Protein abundance in whole roots of Arabidopsis thaliana Col-0 (rows 1–263 of 14485)

Whole roots were taken from 22-day-old Arabidopsis thaliana Col-0 plants grown on half-strength MS plates under continuous light. Proteins were digested with trypsin and measured by label-free mass spectrometry. Each protein's share is estimated from its intensity-based absolute quantification (iBAQ) value, which approximates molar abundance.

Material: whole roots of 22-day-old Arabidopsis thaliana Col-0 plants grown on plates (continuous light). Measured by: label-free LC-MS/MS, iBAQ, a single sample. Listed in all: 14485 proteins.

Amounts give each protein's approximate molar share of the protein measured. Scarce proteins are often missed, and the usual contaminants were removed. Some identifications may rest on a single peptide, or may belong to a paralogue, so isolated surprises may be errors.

Gene	Accession	Protein	Amount (ppm)
MLP328	Q9ZVF3	MLP-like protein 328	17000
BGLU23	Q9SR37	Beta-glucosidase 23	12000
At4g23670	AT4G23670	Bet v I/Major latex protein domain-containing protein	8300
GAPC1	P25858	Glyceraldehyde-3-phosphate dehydrogenase GAPC1, cytosolic	7700
A1	AT5G60390		6700
TIP1-2	Q41963	Aquaporin TIP1-2	6600
PBP1	O04314	PYK10-binding protein 1	5800
TIP1-1	P25818	Aquaporin TIP1-1	5700
APX1	Q05431	L-ascorbate peroxidase 1, cytosolic	5300
FBA8	Q9LF98	Fructose-bisphosphate aldolase 8, cytosolic	4600
MS1	O50008	5-methyltetrahydropteroyltriglutamate--homocysteine methyltransferase 1	4600
SAHH1	O23255	Adenosylhomocysteinase 1	4600
RPS8A	Q93VG5	Small ribosomal subunit protein eS8z	4400
CYP18-4	Q42406	Peptidyl-prolyl cis-trans isomerase CYP18-4	4400
METK3	Q9SJL8	S-adenosylmethionine synthase 3	4200
DHAR1	Q9FWR4	Glutathione S-transferase DHAR1, mitochondrial	4100
At5g08690	P83484	ATP synthase subunit beta-2, mitochondrial	4000
MDH1	P93819	Malate dehydrogenase 1, cytoplasmic	3900
RPL23AB	Q9M3C3	Large ribosomal subunit protein uL23y	3800
ENO2	P25696	Bifunctional enolase 2/transcriptional activator	3700
RPL9B	P49209	Large ribosomal subunit protein uL6z/uL6y	3700
CICDH	Q9SRZ6	Cytosolic isocitrate dehydrogenase [NADP]	3600
MLP34	Q9SSK7	MLP-like protein 34	3600
TUBA4	AT1G50010		3500
RPS28A	Q9SR73	Small ribosomal subunit protein eS28z/eS28y	3400
RPS20A	P49200	Small ribosomal subunit protein uS10z/uS10x	3400
GSTF9	O80852	Glutathione S-transferase F9	3300
ADK1	Q9SF85	Adenosine kinase 1	3200
TUBB3	AT5G62700		3200
CYP19-1	Q38900	Peptidyl-prolyl cis-trans isomerase CYP19-1	3100
DJ1A	Q9FPF0	Protein DJ-1 homolog A	3100
At1g53240	Q9ZP06	Malate dehydrogenase 1, mitochondrial	3100
At3g62290	AT3G62290	AT3G62290 protein	3100
RUB1	Q9SHE7	Ubiquitin-NEDD8-like protein RUB1	3000
RPL14B	Q9T043	Large ribosomal subunit protein eL14y	3000
CYP18-3	P34790	Peptidyl-prolyl cis-trans isomerase CYP18-3	3000
RPL8C	Q42064	Large ribosomal subunit protein uL2x	3000
VHA-c3	AT4G34720		2900
ACT7	P53492	Actin-7	2900
AAC1	P31167	ADP,ATP carrier protein 1, mitochondrial	2800
RPL18C	Q940B0	Large ribosomal subunit protein eL18x	2800
RPL27AB	Q9LR33	Large ribosomal subunit protein uL15y	2700
HSP70-1	P22953	Heat shock 70 kDa protein 1	2700
RPS4B	P49204	Small ribosomal subunit protein eS4y	2700
NAI2	Q9LSB4	TSA1-like protein	2600
JAL33	O04311	Jacalin-related lectin 33	2600
HIRD11	Q9SLJ2	Dehydrin HIRD11	2600
GLX1	O65398	Lactoylglutathione lyase GLX1	2500
RPS14C	P42036	Small ribosomal subunit protein uS11x	2500
PER23	O80912	Peroxidase 23	2500
PLAT2	Q9SIE7	PLAT domain-containing protein 2	2500
VDAC1	Q9SRH5	Mitochondrial outer membrane protein porin 1	2500
LOS1	Q9ASR1	Elongation factor 2	2400
TRX3	Q42403	Thioredoxin H3	2400
HSP90-2	P55737	Heat shock protein 90-2	2400
PER32	Q9LHB9	Peroxidase 32	2400
GLP4	P94014	Germin-like protein subfamily 2 member 1	2400
AGP31	Q9FZA2	Non-classical arabinogalactan protein 31	2300
TCTP1	P31265	Translationally-controlled tumor protein 1	2300
At2g07698	AT2G07698	ATP synthase subunit alpha, mitochondrial	2300
PER45	Q96522	Peroxidase 45	2300
At2g31390	Q9SID0	Probable fructokinase-1	2200
PRXIIB	Q9XEX2	Peroxiredoxin-2B	2200
At2g44790	O80517	Uclacyanin-2	2200
RPL5A	Q8LBI1	Large ribosomal subunit protein uL18z	2200
RPL11B	P42794	Large ribosomal subunit protein uL5y/uL5x/uL5w	2200
PGK3	Q9SAJ4	Phosphoglycerate kinase 3, cytosolic	2200
RPL6B	Q9C9C6	Large ribosomal subunit protein eL6y	2200
RPS13B	P59224	Small ribosomal subunit protein uS15y	2200
VHA-B1	P11574	V-type proton ATPase subunit B1	2100
MLP329	Q9ZVF2	MLP-like protein 329	2100
GLN1-2	Q8LCE1	Glutamine synthetase cytosolic isozyme 1-2	2100
ACT2	Q96292	Actin-2	2100
RPS17B	Q9SJ36	Small ribosomal subunit protein eS17y	2100
CTIMC	P48491	Triosephosphate isomerase, cytosolic	2100
PRF2	Q42418	Profilin-2	2000
At5g19510	Q9SCX3	Elongation factor 1-beta 2	2000
ARP1	P17094	Large ribosomal subunit protein uL3z	2000
NADP-ME2	Q9LYG3	NADP-dependent malic enzyme 2	2000
BIP2	Q39043	Heat shock 70 kDa protein BIP2	2000
RPL30C	Q9LSA3	Large ribosomal subunit protein eL30x	2000
ANN1	Q9SYT0	Annexin D1	1900
RPS11A	P16181	Small ribosomal subunit protein uS17z	1900
RPP2A	P51407	Large ribosomal subunit protein P2z	1900
RPL26A	P51414	Large ribosomal subunit protein uL24z	1900
At5g07030	AT5G07030	Peptidase A1 domain-containing protein	1800
At1g30230	P48006	Elongation factor 1-delta 1	1800
PER27	Q43735	Peroxidase 27	1800
RPS30A	P49689	Small ribosomal subunit protein eS30z/eS30y/eS30x	1800
PRF1	Q42449	Profilin-1	1800
RPP0B	Q42112	Large ribosomal subunit protein uL10y	1800
JAL34	O04310	Jacalin-related lectin 34	1800
RPS15AA	P42798	Small ribosomal subunit protein uS8z/uS8w	1800
H2B	O23629	Histone H2B.6	1700
ELF5A-2	Q93VP3	Eukaryotic translation initiation factor 5A-2	1700
RBG7	Q03250	Glycine-rich RNA-binding protein 7	1700
GLL22	Q1H583	GDSL esterase/lipase 22	1700
METK4	Q9LUT2	S-adenosylmethionine synthase 4	1700
FSD1	P21276	Superoxide dismutase [Fe] 1, chloroplastic	1700
RPS28C	P34789	Small ribosomal subunit protein eS28x	1700
RPL4D	P49691	Large ribosomal subunit protein uL4y	1600
JAL22	O80950	Jacalin-related lectin 22	1600
PER69	Q96511	Peroxidase 69	1600
VHA-A	O23654	V-type proton ATPase catalytic subunit A	1600
CRA1	P15455	12S seed storage protein CRA1	1600
VDAC2	Q9FJX3	Mitochondrial outer membrane protein porin 2	1600
RPL34C	Q9LJW6	Large ribosomal subunit protein eL34x	1600
RPL32A	P49211	Large ribosomal subunit protein eL32z	1500
GDH2	Q38946	Glutamate dehydrogenase 2	1500
JAL35	O04309	Jacalin-related lectin 35	1500
PELPK1	Q9LXB8	Protein PELPK1	1500
RPSaA	Q08682	Small ribosomal subunit protein uS2z	1500
RPL23A	P49690	Large ribosomal subunit protein uL14x/uL14z/uL14y	1500
RPS23B	P49201	Small ribosomal subunit protein uS12y	1500
PDIL1-1	Q9XI01	Protein disulfide isomerase-like 1-1	1400
RPS2C	P49688	Small ribosomal subunit protein uS5x	1400
RPL28A	O82204	Large ribosomal subunit protein eL28z	1400
RPL15A	O23515	Large ribosomal subunit protein eL15z	1400
KTI5	Q9LMU2	Kunitz trypsin inhibitor 5	1400
PER22	P24102	Peroxidase 22	1400
RPS6B	P51430	Small ribosomal subunit protein eS6y	1400
FQR1	Q9LSQ5	NAD(P)H dehydrogenase (quinone) FQR1	1400
SHM4	O23254	Serine hydroxymethyltransferase 4	1400
NDK1	P39207	Nucleoside diphosphate kinase 1	1400
At5g26280	AT5G26280	AT5g26280/T19G15_130	1300
AT5G26260	AT5G26260		1300
NSP4	O04316	Thiohydroximate-O-sulfate sulfur/sulfate-lyase (nitrile-forming) NSP4	1300
VDAC3	Q9SMX3	Mitochondrial outer membrane protein porin 3	1300
PER57	Q43729	Peroxidase 57	1300
At1g57720	Q9FVT2	Probable elongation factor 1-gamma 2	1300
RAN1	P41916	GTP-binding nuclear protein Ran-1	1300
CRC	Q96318	12S seed storage protein CRC	1300
CCOAOMT1	O49499	Caffeoyl-CoA O-methyltransferase 1	1300
PGD2	Q9FWA3	6-phosphogluconate dehydrogenase, decarboxylating 2	1300
At3g08030	AT3G08030	Uncharacterized protein At3g08030	1300
OASA1	P47998	Cysteine synthase 1	1200
NTR2	Q39242	Thioredoxin reductase 2	1200
AHA1	P20649	ATPase 1, plasma membrane-type	1200
CRB	P15456	12S seed storage protein CRB	1200
RPL21A	Q43291	Large ribosomal subunit protein eL21z/eL21y	1200
PER3	O23044	Peroxidase 3	1200
P23-1	Q8L7U4	Co-chaperone protein p23-1	1200
RD21A	P43297	Cysteine proteinase RD21A	1200
At1g07660	P59259	Histone H4	1200
RPS7C	Q8LD03	Small ribosomal subunit protein eS7x	1200
RPS3AB	Q42262	Small ribosomal subunit protein eS1y	1200
RPS3B	Q9M339	Small ribosomal subunit protein uS3y	1200
MPPalpha1	Q9ZU25	Probable mitochondrial-processing peptidase subunit alpha-1, mitochondrial	1200
DGR2	Q94F20	Protein DUF642 L-GALACTONO-1,4-LACTONE-RESPONSIVE GENE 2	1200
RPS24B	Q8LC83	Small ribosomal subunit protein eS24y	1200
GLN1-3	Q9LVI8	Glutamine synthetase cytosolic isozyme 1-3	1200
GSTU19	Q9ZRW8	Glutathione S-transferase U19	1100
At4g30010	AT4G30010	AT4g30010/F6G3_40	1100
PGM1	O04499	2,3-bisphosphoglycerate-independent phosphoglycerate mutase 1	1100
MLP28	Q9SSK9	MLP-like protein 28	1100
RPS27AB	P59232	Ubiquitin-ribosomal protein eS31y fusion protein	1100
BGLU22	Q9C8Y9	Beta-glucosidase 22	1100
TKL-1	Q8RWV0	Transketolase-1, chloroplastic	1100
FKBP12	Q8LGG0	Peptidyl-prolyl cis-trans isomerase FKBP12	1100
FBA3	Q9ZU52	Fructose-bisphosphate aldolase 3, chloroplastic	1100
At1g15320	AT1G15320	Seed dormancy control protein	1100
RPS9B	Q9LXG1	Small ribosomal subunit protein uS4z	1100
RPS16A	Q9SK22	Small ribosomal subunit protein uS9z	1100
PGD3	Q9FFR3	6-phosphogluconate dehydrogenase, decarboxylating 3, chloroplastic	1100
MPT3	Q9FMU6	Mitochondrial phosphate carrier protein 3, mitochondrial	1100
At1g78850	Q9ZVA4	EP1-like glycoprotein 3	1100
AT1G03230	AT1G03230		1100
EIF4A1	P41376	Eukaryotic initiation factor 4A-1	1100
CPN60	P29197	Chaperonin CPN60, mitochondrial	1100
DOX1	Q9SGH6	Alpha-dioxygenase 1	1100
PLDALPHA1	Q38882	Phospholipase D alpha 1	1100
GRXC2	Q9FNE2	Glutaredoxin-C2	1100
RPS27D	Q8L953	Small ribosomal subunit protein eS27w	1100
PDH2	Q38799	Pyruvate dehydrogenase E1 component subunit beta-1, mitochondrial	1100
RPS25B	Q9SIK2	Small ribosomal subunit protein eS25y	1000
PME18	Q1JPL7	Pectinesterase/pectinesterase inhibitor 18	1000
RPL18AB	P51418	Large ribosomal subunit protein eL20y	1000
CRT2	Q38858	Calreticulin-2	1000
rbcL	O03042	Ribulose bisphosphate carboxylase large chain	1000
PIP2-2	P43287	Aquaporin PIP2-2	1000
At4g16260	Q8VZJ2	Probable glucan endo-1,3-beta-glucosidase At4g16260	1000
XERO2	P42758	Dehydrin Xero 2	1000
PER34	Q9SMU8	Peroxidase 34	1000
BFRUCT3	Q43348	Acid beta-fructofuranosidase 3, vacuolar	1000
GLN2	Q43127	Glutamine synthetase, chloroplastic/mitochondrial	1000
CPN10	P34893	10 kDa chaperonin, mitochondrial	1000
RPL17B	P51413	Large ribosomal subunit protein uL22y	1000
MPPbeta	Q42290	Probable mitochondrial-processing peptidase subunit beta, mitochondrial	1000
HOL1	Q0WP12	Thiocyanate methyltransferase 1	1000
PCAP1	Q96262	Plasma membrane-associated cation-binding protein 1	1000
PER21	Q42580	Peroxidase 21	960
HTR2	P59226	Histone H3.1	960
RPS18A	P34788	Small ribosomal subunit protein uS13z/uS13y/uS13x	960
RPP3B	Q9LVC9	Large ribosomal subunit protein P3y	960
PIP1-3	Q08733	Aquaporin PIP1-3	950
At2g20420	O82662	Succinate--CoA ligase [ADP-forming] subunit beta, mitochondrial	950
RPL8A	P46286	Large ribosomal subunit protein uL2z	950
PIP2-7	P93004	Aquaporin PIP2-7	950
RPL27B	Q8LCL3	Large ribosomal subunit protein eL27y	940
RPL7AB	Q9LZH9	Large ribosomal subunit protein eL8y	930
RPS15A	Q08112	Small ribosomal subunit protein uS19u	930
PGM2	Q9M9K1	Probable 2,3-bisphosphoglycerate-independent phosphoglycerate mutase 2	930
NSP1	Q9SDM9	Thiohydroximate-O-sulfate sulfur/sulfate-lyase (nitrile-forming) NSP1	930
AT1G03220	AT1G03220		930
At3g12390	Q9LHG9	Nascent polypeptide-associated complex subunit alpha-like protein 1	920
At5g47030	Q96252	ATP synthase subunit delta', mitochondrial	920
RPL13B	P41127	Large ribosomal subunit protein eL13z	920
CCH	O82089	Copper transport protein CCH	920
PLAT1	O65660	PLAT domain-containing protein 1	920
PME3	O49006	Pectinesterase/pectinesterase inhibitor 3	920
AT5G13420	AT5G13420		910
RPS5A	Q9ZUT9	Small ribosomal subunit protein uS7z	910
At2g21160	P45434	Translocon-associated protein subunit alpha	900
ACO3	Q9SIB9	Aconitate hydratase 3, mitochondrial	900
RACK1A	O24456	Small ribosomal subunit protein RACK1z	900
PER30	Q9LSY7	Peroxidase 30	890
APA1	O65390	Aspartic proteinase A1	890
OMT1	Q9FK25	Flavone 3'-O-methyltransferase 1	890
At3g26460	AT3G26460	Major latex protein-like	880
PSAT1	Q96255	Phosphoserine aminotransferase 1, chloroplastic	880
RPL10C	Q93W22	Large ribosomal subunit protein uL16x	880
ATPC	Q96250	ATP synthase subunit gamma, mitochondrial	880
HSP90-7	Q9STX5	Endoplasmin homolog	860
OPR1	Q8LAH7	12-oxophytodienoate reductase 1	860
RBG2	Q9SVM8	Glycine-rich RNA-binding protein 2, mitochondrial	850
GAMMACA2	Q9C6B3	Gamma carbonic anhydrase 2, mitochondrial	840
IAR4	Q8H1Y0	Pyruvate dehydrogenase E1 component subunit alpha-2, mitochondrial	840
CDC48A	P54609	Cell division control protein 48 homolog A	840
CBSX3	Q9LEV3	CBS domain-containing protein CBSX3, mitochondrial	830
At1g58270	AT1G58270	Expressed protein	830
GAD1	Q42521	Glutamate decarboxylase 1	820
SIR	Q9LZ66	Assimilatory sulfite reductase (ferredoxin), chloroplastic	820
ML3	Q9FF98	MD-2-related lipid-recognition protein 3	810
MDAR5	P92947	Monodehydroascorbate reductase, chloroplastic/mitochondrial	810
MSD1	O81235	Superoxide dismutase [Mn] 1, mitochondrial	810
PIP1-2	Q06611	Aquaporin PIP1-2	810
RGP2	Q9LFW1	UDP-arabinopyranose mutase 2	800
At3g58610	Q05758	Ketol-acid reductoisomerase, chloroplastic	800
IDH1	Q8LFC0	Isocitrate dehydrogenase [NAD] regulatory subunit 1, mitochondrial	790
CAT3	Q42547	Catalase-3	790
GSTF2	P46422	Glutathione S-transferase F2	780
ADH2	Q96533	Alcohol dehydrogenase class-3	780
CAT2	P25819	Catalase-2	770
At3g17020	AT3G17020	AT3g17020/K14A17_14	770
RPL36C	Q9LZ57	Large ribosomal subunit protein eL36x	760
DTC	Q9C5M0	Mitochondrial dicarboxylate/tricarboxylate transporter DTC	760
YchF1	Q9SA73	Obg-like ATPase 1	760
At5g08300	P68209	Succinate--CoA ligase [ADP-forming] subunit alpha-1, mitochondrial	750
SAM2	P17562	S-adenosylmethionine synthase 2	750
MDAR2	Q93WJ8	Monodehydroascorbate reductase 2	750
PRXIIF	Q9M7T0	Peroxiredoxin-2F, mitochondrial	740
At3g20370	AT3G20370	TRAF-like family protein	740
GSTF10	P42761	Glutathione S-transferase F10	740
FLA7	Q9SJ81	Fasciclin-like arabinogalactan protein 7	740
SDH1-1	O82663	Succinate dehydrogenase [ubiquinone] flavoprotein subunit 1, mitochondrial	730
AT3G44100	AT3G44100		730
BGLU21	Q9C525	Beta-glucosidase 21	730
MP3	Q9SK39	Probable steroid-binding protein 3	730
GRF4	P46077	14-3-3-like protein GF14 phi	730
DIR6	Q9SUQ8	Dirigent protein 6	730
RPL37AC	Q8RXU5	Large ribosomal subunit protein eL43y	730
GSTF8	Q96266	Glutathione S-transferase F8, chloroplastic	720
IDH5	Q945K7	Isocitrate dehydrogenase [NAD] catalytic subunit 5, mitochondrial	720

The top of the list is typical of roots. It includes the ER-body β-glucosidase BGLU23 (PYK10), its binding partners PBP1 and the jacalin-related lectin JAL33, and the tonoplast aquaporins TIP1-1 and TIP1-2. Chloroplast proteins such as the chlorophyll-synthesis enzyme CHLI2 rank far lower.